**Lipid species detected in human Huh7 hepatoma cells, mock-infected or infected with orthoflaviviruses (positive-ion shotgun lipidomics)**

Huh7 is a human hepatoma cell line widely used to grow flaviviruses. These cells were either mock-infected or infected with dengue, Zika, West Nile, tick-borne encephalitis or yellow fever virus, and harvested between 12 and 48 hours after infection. Lipids were extracted with methyl tert-butyl ether and identified by direct-infusion tandem mass spectrometry without chromatography. This list is from positive-ion mode, which best captures choline lipids, sphingomyelins and neutral lipids such as cholesteryl esters, diacylglycerols and triacylglycerols.

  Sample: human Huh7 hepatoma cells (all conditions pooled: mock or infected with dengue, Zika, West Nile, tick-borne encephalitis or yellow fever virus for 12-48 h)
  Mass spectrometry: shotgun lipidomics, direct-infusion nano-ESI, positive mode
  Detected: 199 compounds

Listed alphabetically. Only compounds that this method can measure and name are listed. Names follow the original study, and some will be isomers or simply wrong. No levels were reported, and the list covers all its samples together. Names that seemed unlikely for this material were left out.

  CE 14:0
  CE 15:0
  CE 16:0
  CE 16:1
  CE 17:0
  CE 17:1
  CE 18:0
  CE 18:1
  CE 18:2
  CE 18:3
  CE 20:1
  CE 20:2
  CE 20:3
  CE 20:4
  CE 20:5
  CE 22:5
  CE 22:6
  DG 14:0_14:0
  DG 14:0_16:0
  DG 14:0_16:1
  DG 14:0_18:0
  DG 14:0_18:1
  DG 14:0_18:2
  DG 15:0_16:1
  DG 15:0_18:1
  DG 15:0_18:2
  DG 16:0_16:0
  DG 16:0_16:1
  DG 16:0_18:1
  DG 16:0_18:2
  DG 16:0_20:1
  DG 16:0_20:2
  DG 16:1_16:1
  DG 16:1_17:0
  DG 16:1_18:0
  DG 16:1_18:1
  DG 16:1_18:2
  DG 16:1_20:1
  DG 17:0_18:1
  DG 17:0_18:2
  DG 18:1_18:1
  DG 18:1_18:2
  DG 18:1_20:1
  DG 18:1_20:2
  HexCer 18:1;O2/16:0
  LPC 14:0
  LPC 15:0
  LPC 16:0
  LPC 16:1
  LPC 17:0
  LPC 18:0
  LPC 18:1
  LPC 18:3
  LPC 20:3
  LPC 20:4
  LPC 22:6
  PC 28:0
  PC 30:0
  PC 30:1
  PC 32:0
  PC 32:1
  PC 32:2
  PC 34:0
  PC 34:1
  PC 34:2
  PC 34:3
  PC 34:4
  PC 35:0
  PC 35:1
  PC 36:1
  PC 36:2
  PC 36:3
  PC 36:4
  PC 36:5
  PC 36:6
  PC 37:1
  PC 37:2
  PC 38:1
  PC 38:2
  PC 38:3
  PC 38:4
  PC 38:5
  PC 38:6
  PC 40:2
  PC 40:3
  PC 40:4
  PC 40:5
  PC 40:6
  PC 42:6
  PC O-32:0
  PC O-32:1
  PC O-32:2
  PC O-34:1
  PC O-34:2
  PC O-34:3
  PC O-34:4
  PC O-36:2
  PC O-36:3
  PC O-36:4
  PC O-36:5
  PC O-38:4
  PC O-38:5
  PC O-38:6
  PE 32:1
  PE 34:3
  PE 34:4
  PE 36:5
  PE 38:5
  PE 38:6
  PE 38:7
  PE 40:7
  PE 40:8
  PE 42:7
  PS 38:6
  PS 38:7
  PS 40:7
  PS 40:8
  SM 32:0;O2
  SM 32:1;O2
  SM 34:0;O2
  SM 34:1;O2
  SM 34:2;O2
  SM 36:1;O2
  SM 36:2;O2
  SM 36:3;O2
  SM 38:1;O2
  SM 40:1;O2
  SM 40:2;O2
  SM 42:1;O2
  SM 42:2;O2
  SM 42:3;O2
  SM 44:2;O2
  TG 42:0
  TG 42:1
  TG 44:0
  TG 44:1
  TG 44:2
  TG 45:1
  TG 45:2
  TG 46:0
  TG 46:1
  TG 46:2
  TG 46:3
  TG 47:1
  TG 47:2
  TG 48:0
  TG 48:1
  TG 48:2
  TG 48:3
  TG 49:1
  TG 49:3
  TG 50:0
  TG 50:1
  TG 50:2
  TG 50:3
  TG 50:4
  TG 50:5
  TG 50:6
  TG 51:1
  TG 51:2
  TG 52:1
  TG 52:2
  TG 52:3
  TG 52:4
  TG 52:5
  TG 52:6
  TG 52:7
  TG 52:8
  TG 53:1
  TG 53:2
  TG 53:3
  TG 53:4
  TG 53:5
  TG 54:1
  TG 54:2
  TG 54:3
  TG 54:4
  TG 54:5
  TG 54:6
  TG 54:7
  TG 54:8
  TG 55:2
  TG 55:3
  TG 55:4
  TG 55:5
  TG 55:6
  TG 55:7
  TG 56:1
  TG 56:2
  TG 56:3
  TG 56:4
  TG 56:6
  TG 56:7
  TG 56:8
  TG 57:5
  TG 57:6
  TG 57:7
  TG 57:8
  TG 58:8

Triacylglycerols and phosphatidylcholines, including many ether-linked species, make up most of the names, alongside sphingomyelins, cholesteryl esters and diacylglycerols. Most species are given only as total carbons and double bonds, so the individual fatty acyl chains are not resolved. Only a few phosphatidylethanolamine and phosphatidylserine species appear.